# 3beta,7alpha-Dihydroxy-5-cholestenoic acid

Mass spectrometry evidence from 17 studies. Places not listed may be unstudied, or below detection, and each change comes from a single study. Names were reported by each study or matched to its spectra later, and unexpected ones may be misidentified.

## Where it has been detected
- blood plasma (Homo sapiens)	8 studies
- blood serum (Homo sapiens)	7 studies
- feces (Felis catus)	1 study
- blood serum (Rattus norvegicus)	1 study